## Protein abundance in root tips of 7-day-old Arabidopsis thaliana seedlings [1-262 of 14149]

Root tips, which hold the root apical meristem and the zone of dividing cells, were cut from Col-0 seedlings grown for a week on half-strength MS plates under continuous light. The tissue was digested whole and measured by label-free mass spectrometry.

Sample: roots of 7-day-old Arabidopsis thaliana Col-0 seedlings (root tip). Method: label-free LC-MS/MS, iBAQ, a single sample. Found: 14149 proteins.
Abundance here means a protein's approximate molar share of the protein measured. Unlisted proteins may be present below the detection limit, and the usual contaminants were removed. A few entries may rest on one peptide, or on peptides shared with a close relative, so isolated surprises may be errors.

| Gene | Protein | Amount (%) |
| --- | --- | --- |
| RPS8A | Small ribosomal subunit protein eS8z | 0.56 |
| GAPC1 | Glyceraldehyde-3-phosphate dehydrogenase GAPC1, cytosolic | 0.44 |
| MS1 | 5-methyltetrahydropteroyltriglutamate--homocysteine methyltransferase 1 | 0.44 |
| RPL9B | Large ribosomal subunit protein uL6z/uL6y | 0.43 |
| A1 |  | 0.43 |
| CYP18-4 | Peptidyl-prolyl cis-trans isomerase CYP18-4 | 0.43 |
| TIP1-1 | Aquaporin TIP1-1 | 0.41 |
| RPL14B | Large ribosomal subunit protein eL14y | 0.41 |
| FBA8 | Fructose-bisphosphate aldolase 8, cytosolic | 0.38 |
| ENO2 | Bifunctional enolase 2/transcriptional activator | 0.38 |
| BGLU23 | Beta-glucosidase 23 | 0.37 |
| METK3 | S-adenosylmethionine synthase 3 | 0.37 |
| TUBB3 |  | 0.35 |
| TUBA4 |  | 0.34 |
| At5g08690 | ATP synthase subunit beta-2, mitochondrial | 0.34 |
| RPS17B | Small ribosomal subunit protein eS17y | 0.33 |
| CYP18-3 | Peptidyl-prolyl cis-trans isomerase CYP18-3 | 0.33 |
| RPL6B | Large ribosomal subunit protein eL6y | 0.33 |
| At5g19510 | Elongation factor 1-beta 2 | 0.32 |
| MDH1 | Malate dehydrogenase 1, cytoplasmic | 0.32 |
| RPS13B | Small ribosomal subunit protein uS15y | 0.32 |
| CICDH | Cytosolic isocitrate dehydrogenase [NADP] | 0.32 |
| RPS20A | Small ribosomal subunit protein uS10z/uS10x | 0.32 |
| RPS4B | Small ribosomal subunit protein eS4y | 0.31 |
| APX1 | L-ascorbate peroxidase 1, cytosolic | 0.31 |
| HSP70-1 | Heat shock 70 kDa protein 1 | 0.31 |
| RPL27AB | Large ribosomal subunit protein uL15y | 0.31 |
| RPL30C | Large ribosomal subunit protein eL30x | 0.31 |
| TRX3 | Thioredoxin H3 | 0.3 |
| ADK1 | Adenosine kinase 1 | 0.3 |
| RPL18C | Large ribosomal subunit protein eL18x | 0.29 |
| TIP1-2 | Aquaporin TIP1-2 | 0.29 |
| At1g53240 | Malate dehydrogenase 1, mitochondrial | 0.29 |
| HSP90-2 | Heat shock protein 90-2 | 0.29 |
| PBP1 | PYK10-binding protein 1 | 0.29 |
| RPL5A | Large ribosomal subunit protein uL18z | 0.28 |
| At3g62290 | AT3G62290 protein | 0.28 |
| BIP2 | Heat shock 70 kDa protein BIP2 | 0.28 |
| LOS1 | Elongation factor 2 | 0.28 |
| PRXIIB | Peroxiredoxin-2B | 0.28 |
| RPS6B | Small ribosomal subunit protein eS6y | 0.27 |
| TCTP1 | Translationally-controlled tumor protein 1 | 0.27 |
| RPSaA | Small ribosomal subunit protein uS2z | 0.27 |
| RPL15A | Large ribosomal subunit protein eL15z | 0.27 |
| RPS30A | Small ribosomal subunit protein eS30z/eS30y/eS30x | 0.26 |
| RPL26A | Large ribosomal subunit protein uL24z | 0.26 |
| ACT2 | Actin-2 | 0.25 |
| ACT7 | Actin-7 | 0.25 |
| RPL8C | Large ribosomal subunit protein uL2x | 0.25 |
| RPS11A | Small ribosomal subunit protein uS17z | 0.24 |
| GSTF9 | Glutathione S-transferase F9 | 0.24 |
| RPL28A | Large ribosomal subunit protein eL28z | 0.24 |
| VDAC1 | Mitochondrial outer membrane protein porin 1 | 0.23 |
| EIF4A1 | Eukaryotic initiation factor 4A-1 | 0.23 |
| At2g44790 | Uclacyanin-2 | 0.23 |
| CYP19-1 | Peptidyl-prolyl cis-trans isomerase CYP19-1 | 0.23 |
| RPP2A | Large ribosomal subunit protein P2z | 0.23 |
| RUB1 | Ubiquitin-NEDD8-like protein RUB1 | 0.23 |
| ARP1 | Large ribosomal subunit protein uL3z | 0.22 |
| RPS24B | Small ribosomal subunit protein eS24y | 0.22 |
| RPL23AB | Large ribosomal subunit protein uL23y | 0.22 |
| RPL18AB | Large ribosomal subunit protein eL20y | 0.22 |
| PGK3 | Phosphoglycerate kinase 3, cytosolic | 0.22 |
| METK4 | S-adenosylmethionine synthase 4 | 0.21 |
| RPL11B | Large ribosomal subunit protein uL5y/uL5x/uL5w | 0.21 |
| PRF1 | Profilin-1 | 0.21 |
| At1g30230 | Elongation factor 1-delta 1 | 0.21 |
| CTIMC | Triosephosphate isomerase, cytosolic | 0.21 |
| RPS14C | Small ribosomal subunit protein uS11x | 0.21 |
| RPL7AB | Large ribosomal subunit protein eL8y | 0.21 |
| PER27 | Peroxidase 27 | 0.21 |
| RPL21A | Large ribosomal subunit protein eL21z/eL21y | 0.2 |
| RBG7 | Glycine-rich RNA-binding protein 7 | 0.2 |
| PER45 | Peroxidase 45 | 0.2 |
| At2g31390 | Probable fructokinase-1 | 0.2 |
| RPL32A | Large ribosomal subunit protein eL32z | 0.2 |
| AAC1 | ADP,ATP carrier protein 1, mitochondrial | 0.2 |
| RPL23A | Large ribosomal subunit protein uL14x/uL14z/uL14y | 0.2 |
| SAHH1 | Adenosylhomocysteinase 1 | 0.2 |
| RPS28A | Small ribosomal subunit protein eS28z/eS28y | 0.2 |
| P23-1 | Co-chaperone protein p23-1 | 0.19 |
| RPS15AA | Small ribosomal subunit protein uS8z/uS8w | 0.19 |
| PDIL1-1 | Protein disulfide isomerase-like 1-1 | 0.19 |
| PER57 | Peroxidase 57 | 0.19 |
| GLN1-2 | Glutamine synthetase cytosolic isozyme 1-2 | 0.19 |
| PLAT2 | PLAT domain-containing protein 2 | 0.19 |
| RPS3B | Small ribosomal subunit protein uS3y | 0.19 |
| RPS7C | Small ribosomal subunit protein eS7x | 0.19 |
| RPP3B | Large ribosomal subunit protein P3y | 0.18 |
| RPL37AC | Large ribosomal subunit protein eL43y | 0.18 |
| At1g57720 | Probable elongation factor 1-gamma 2 | 0.18 |
| ELF5A-2 | Eukaryotic translation initiation factor 5A-2 | 0.18 |
| VHA-B1 | V-type proton ATPase subunit B1 | 0.18 |
| FKBP12 | Peptidyl-prolyl cis-trans isomerase FKBP12 | 0.17 |
| RPS2C | Small ribosomal subunit protein uS5x | 0.17 |
| GLL22 | GDSL esterase/lipase 22 | 0.17 |
| RPP0B | Large ribosomal subunit protein uL10y | 0.17 |
| At2g07698 | ATP synthase subunit alpha, mitochondrial | 0.17 |
| NAI2 | TSA1-like protein | 0.17 |
| VDAC3 | Mitochondrial outer membrane protein porin 3 | 0.17 |
| SHM4 | Serine hydroxymethyltransferase 4 | 0.17 |
| VHA-c3 |  | 0.17 |
| RPL4D | Large ribosomal subunit protein uL4y | 0.17 |
| RAN1 | GTP-binding nuclear protein Ran-1 | 0.17 |
| RPS27D | Small ribosomal subunit protein eS27w | 0.16 |
| GSTU19 | Glutathione S-transferase U19 | 0.16 |
| RPS3AB | Small ribosomal subunit protein eS1y | 0.16 |
| VHA-A | V-type proton ATPase catalytic subunit A | 0.16 |
| PRF2 | Profilin-2 | 0.16 |
| DJ1A | Protein DJ-1 homolog A | 0.16 |
| RPL13B | Large ribosomal subunit protein eL13z | 0.16 |
| RPS27B | Small ribosomal subunit protein eS27y | 0.16 |
| RPS9B | Small ribosomal subunit protein uS4z | 0.15 |
| RPS18A | Small ribosomal subunit protein uS13z/uS13y/uS13x | 0.15 |
| BGLU22 | Beta-glucosidase 22 | 0.15 |
| RPS16A | Small ribosomal subunit protein uS9z | 0.15 |
| RPL7B | Large ribosomal subunit protein uL30y | 0.15 |
| RPL30B | Large ribosomal subunit protein eL30y | 0.15 |
| RPL10C | Large ribosomal subunit protein uL16x | 0.15 |
| CPN60 | Chaperonin CPN60, mitochondrial | 0.14 |
| AT5G26260 |  | 0.14 |
| NTR2 | Thioredoxin reductase 2 | 0.14 |
| RPS19A | Small ribosomal subunit protein eS19z | 0.14 |
| MPPalpha1 | Probable mitochondrial-processing peptidase subunit alpha-1, mitochondrial | 0.14 |
| CCOAOMT1 | Caffeoyl-CoA O-methyltransferase 1 | 0.14 |
| At1g07660 | Histone H4 | 0.13 |
| CDC48A | Cell division control protein 48 homolog A | 0.13 |
| VDAC2 | Mitochondrial outer membrane protein porin 2 | 0.13 |
| PDF2.3 | Defensin-like protein 1 | 0.13 |
| RPS28C | Small ribosomal subunit protein eS28x | 0.13 |
| AHA1 | ATPase 1, plasma membrane-type | 0.13 |
| RPS26B | Small ribosomal subunit protein eS26z | 0.13 |
| RPS5A | Small ribosomal subunit protein uS7z | 0.13 |
| RACK1A | Small ribosomal subunit protein RACK1z | 0.13 |
| GSTF8 | Glutathione S-transferase F8, chloroplastic | 0.13 |
| CRT2 | Calreticulin-2 | 0.13 |
| CPN10 | 10 kDa chaperonin, mitochondrial | 0.13 |
| OPR1 | 12-oxophytodienoate reductase 1 | 0.13 |
| At4g10480 | Nascent polypeptide-associated complex subunit alpha-like protein 4 | 0.13 |
| RPS11C | Small ribosomal subunit protein uS17x | 0.13 |
| PER3 | Peroxidase 3 | 0.13 |
| RPL17B | Large ribosomal subunit protein uL22y | 0.13 |
| AGP31 | Non-classical arabinogalactan protein 31 | 0.12 |
| RBG2 | Glycine-rich RNA-binding protein 2, mitochondrial | 0.12 |
| GLN1-3 | Glutamine synthetase cytosolic isozyme 1-3 | 0.12 |
| RPL27B | Large ribosomal subunit protein eL27y | 0.12 |
| NDK1 | Nucleoside diphosphate kinase 1 | 0.12 |
| JAL34 | Jacalin-related lectin 34 | 0.12 |
| RPS23B | Small ribosomal subunit protein uS12y | 0.12 |
| GSTF10 | Glutathione S-transferase F10 | 0.12 |
| RPL36C | Large ribosomal subunit protein eL36x | 0.12 |
| SAM2 | S-adenosylmethionine synthase 2 | 0.12 |
| FSD1 | Superoxide dismutase [Fe] 1, chloroplastic | 0.12 |
| HIRD11 | Dehydrin HIRD11 | 0.11 |
| NRS/ER | Bifunctional dTDP-4-dehydrorhamnose 3,5-epimerase/dTDP-4-dehydrorhamnose reductase | 0.11 |
| RPS25B | Small ribosomal subunit protein eS25y | 0.11 |
| FIB1 | rRNA 2'-O-methyltransferase fibrillarin 1 | 0.11 |
| RPL35A | Large ribosomal subunit protein uL29z | 0.11 |
| PGM1 | 2,3-bisphosphoglycerate-independent phosphoglycerate mutase 1 | 0.11 |
| At5g47030 | ATP synthase subunit delta', mitochondrial | 0.11 |
| RPL22B | Large ribosomal subunit protein eL22z | 0.11 |
| ANN1 | Annexin D1 | 0.11 |
| At3g12390 | Nascent polypeptide-associated complex subunit alpha-like protein 1 | 0.11 |
| RPS27AB | Ubiquitin-ribosomal protein eS31y fusion protein | 0.11 |
| PDH2 | Pyruvate dehydrogenase E1 component subunit beta-1, mitochondrial | 0.11 |
| RPL6A | Large ribosomal subunit protein eL6z | 0.11 |
| H2B | Histone H2B.6 | 0.11 |
| SAM1 | S-adenosylmethionine synthase 1 | 0.11 |
| YchF1 | Obg-like ATPase 1 | 0.11 |
| PIP2-2 | Aquaporin PIP2-2 | 0.1 |
| EBP1 | ERBB-3 BINDING PROTEIN 1 | 0.1 |
| MLP328 | MLP-like protein 328 | 0.1 |
| PER69 | Peroxidase 69 | 0.1 |
| GLL23 | Inactive GDSL esterase/lipase-like protein 23 | 0.1 |
| RPL34B | Large ribosomal subunit protein eL34y | 0.1 |
| CCaP2 | Cytosolic calcium-binding protein 2 | 0.1 |
| DTC | Mitochondrial dicarboxylate/tricarboxylate transporter DTC | 0.1 |
| GDH2 | Glutamate dehydrogenase 2 | 0.1 |
| HSP90-7 | Endoplasmin homolog | 0.1 |
| PGD2 | 6-phosphogluconate dehydrogenase, decarboxylating 2 | 0.1 |
| ACCT2 | Acetyl-CoA acetyltransferase 2 | 0.1 |
| RPS24A | Small ribosomal subunit protein eS24z | 0.1 |
| BGLU21 | Beta-glucosidase 21 | 0.098 |
| GLP4 | Germin-like protein subfamily 2 member 1 | 0.098 |
| PGM2 | Probable 2,3-bisphosphoglycerate-independent phosphoglycerate mutase 2 | 0.097 |
| MDAR2 | Monodehydroascorbate reductase 2 | 0.097 |
| At2g21160 | Translocon-associated protein subunit alpha | 0.097 |
| PAL1 | Phenylalanine ammonia-lyase 1 | 0.097 |
| RGP2 | UDP-arabinopyranose mutase 2 | 0.097 |
| RPL12B | Large ribosomal subunit protein uL11y | 0.096 |
| At5g13850 | Nascent polypeptide-associated complex subunit alpha-like protein 3 | 0.095 |
| GPX6 | Probable phospholipid hydroperoxide glutathione peroxidase 6, mitochondrial | 0.095 |
| GAMMACA2 | Gamma carbonic anhydrase 2, mitochondrial | 0.095 |
| CNX1 | Calnexin homolog 1 | 0.094 |
| RPL34C | Large ribosomal subunit protein eL34x | 0.094 |
| MSD1 | Superoxide dismutase [Mn] 1, mitochondrial | 0.094 |
| TIF3I1 | Eukaryotic translation initiation factor 3 subunit I | 0.094 |
| MPT3 | Mitochondrial phosphate carrier protein 3, mitochondrial | 0.093 |
| PGD3 | 6-phosphogluconate dehydrogenase, decarboxylating 3, chloroplastic | 0.093 |
| IAR4 | Pyruvate dehydrogenase E1 component subunit alpha-2, mitochondrial | 0.093 |
| BTF3 | Basic transcription factor 3 | 0.093 |
| OASA1 | Cysteine synthase 1 | 0.093 |
| PER2 |  | 0.09 |
| At2g20420 | Succinate--CoA ligase [ADP-forming] subunit beta, mitochondrial | 0.09 |
| PER21 | Peroxidase 21 | 0.09 |
| RPS2B | Small ribosomal subunit protein uS5y/uS5u/uS5v | 0.09 |
| MPPbeta | Probable mitochondrial-processing peptidase subunit beta, mitochondrial | 0.09 |
| At4g23670 | Bet v I/Major latex protein domain-containing protein | 0.089 |
| MTHFR1 | Methylenetetrahydrofolate reductase (NADH) 1 | 0.088 |
| RPL8A | Large ribosomal subunit protein uL2z | 0.088 |
| OMT1 | Flavone 3'-O-methyltransferase 1 | 0.087 |
| AT5G14030 |  | 0.087 |
| ACBP6 | Acyl-CoA-binding domain-containing protein 6 | 0.086 |
| PDIL2-1 | Protein disulfide-isomerase like 2-1 | 0.085 |
| VHA-E1 | V-type proton ATPase subunit E1 | 0.085 |
| RPS25E | Small ribosomal subunit protein eS25w | 0.085 |
| CCH | Copper transport protein CCH | 0.085 |
| At1g73230 | Nascent polypeptide-associated complex subunit beta | 0.085 |
| PGDH1 | D-3-phosphoglycerate dehydrogenase 1, chloroplastic | 0.084 |
| At3g47520 | Malate dehydrogenase, chloroplastic | 0.084 |
| PSAT1 | Phosphoserine aminotransferase 1, chloroplastic | 0.084 |
| RPT6A | 26S proteasome regulatory subunit 8 homolog A | 0.083 |
| AT5G13420 |  | 0.083 |
| ACO3 | Aconitate hydratase 3, mitochondrial | 0.083 |
| RPS15A | Small ribosomal subunit protein uS19u | 0.083 |
| CYTB5-E | Cytochrome b5 isoform E | 0.083 |
| ATPC | ATP synthase subunit gamma, mitochondrial | 0.082 |
| FLA7 | Fasciclin-like arabinogalactan protein 7 | 0.082 |
| BFRUCT3 | Acid beta-fructofuranosidase 3, vacuolar | 0.082 |
| At3g24170 | Glutathione reductase, cytosolic | 0.082 |
| UBC10 | Ubiquitin-conjugating enzyme E2 10 | 0.081 |
| TKL-1 | Transketolase-1, chloroplastic | 0.081 |
| PER16 | Peroxidase 16 | 0.081 |
| CAT2 | Catalase-2 | 0.079 |
| ADH2 | Alcohol dehydrogenase class-3 | 0.079 |
| RPL38A | Large ribosomal subunit protein eL38z/eL38y | 0.079 |
| PLDALPHA1 | Phospholipase D alpha 1 | 0.078 |
| MLP34 | MLP-like protein 34 | 0.078 |
| JAL20 | Jacalin-related lectin 20 | 0.078 |
| CHS | Chalcone synthase | 0.078 |
| AT3G53990 |  | 0.077 |
| GRXC2 | Glutaredoxin-C2 | 0.077 |
| HSP70-14 | Heat shock 70 kDa protein 14 | 0.077 |
| SDH1-1 | Succinate dehydrogenase [ubiquinone] flavoprotein subunit 1, mitochondrial | 0.077 |
| ATX1 | Copper transport protein ATX1 | 0.077 |
| At3g58610 | Ketol-acid reductoisomerase, chloroplastic | 0.076 |
| GLX1 | Lactoylglutathione lyase GLX1 | 0.076 |
| DIM | Delta(24)-sterol reductase | 0.075 |
| AT1G03230 |  | 0.075 |
| IDH1 | Isocitrate dehydrogenase [NAD] regulatory subunit 1, mitochondrial | 0.075 |
| PCAP1 | Plasma membrane-associated cation-binding protein 1 | 0.075 |
| At5g13450 | ATP synthase subunit O, mitochondrial | 0.075 |
| RPL28C | Large ribosomal subunit protein eL28y | 0.074 |
| FQR1 | NAD(P)H dehydrogenase (quinone) FQR1 | 0.074 |
| CPN20 | 20 kDa chaperonin, chloroplastic | 0.074 |
| At5g19440 | NAD-dependent epimerase/dehydratase domain-containing protein | 0.074 |
| CPN60A1 | Chaperonin 60 subunit alpha 1, chloroplastic | 0.073 |
| At5g26280 | AT5g26280/T19G15_130 | 0.073 |
| CAD4 | Cinnamyl alcohol dehydrogenase 4 | 0.073 |
| At5g11200 | RNA helicase | 0.073 |
| At2g20490 | H/ACA ribonucleoprotein complex subunit 3-like protein | 0.073 |
| ERD14 | Dehydrin ERD14 | 0.073 |

Cytosolic ribosomal proteins, translation elongation factors, glycolytic enzymes and tubulins dominate the top of the list, as expected of a tissue with active cell division and protein synthesis. No chloroplast photosynthetic proteins appear among the most abundant entries.